Phosphatidylcholine molecular species identified in mouse brain synaptic vesicle membrane fractions

Mouse brain synaptic vesicles were treated with cold Triton X-100 and fractionated by sucrose density centrifugation. This separated a detergent-resistant, flotillin-2-positive raft fraction from a detergent-soluble non-raft fraction. Lipids extracted with MTBE from both fractions were identified by reversed-phase LC-MS/MS in negative mode, and the phosphatidylcholines recognised are listed here without quantities.

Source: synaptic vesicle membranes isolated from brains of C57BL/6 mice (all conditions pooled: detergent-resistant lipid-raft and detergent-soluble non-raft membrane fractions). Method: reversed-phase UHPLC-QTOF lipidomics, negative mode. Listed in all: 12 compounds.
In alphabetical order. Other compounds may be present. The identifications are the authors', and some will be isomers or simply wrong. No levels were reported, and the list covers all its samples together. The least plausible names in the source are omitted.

PC 15:0_18:0
PC 16:0_17:1
PC 16:0_18:0
PC 16:0_18:1
PC 16:0_18:2
PC 16:0_20:3
PC 16:0_20:4
PC 16:0_20:5
PC 17:0_18:1
PC 18:0_18:1
PC 18:1_18:1
PC 18:1_18:2

Most of these species carry a palmitoyl (16:0) chain paired with a saturated, monounsaturated or polyunsaturated partner, such as PC 16:0_18:1 and PC 16:0_20:4. A few contain odd-numbered chains (15:0, 17:0, 17:1), which are usually minor components of membrane phospholipids.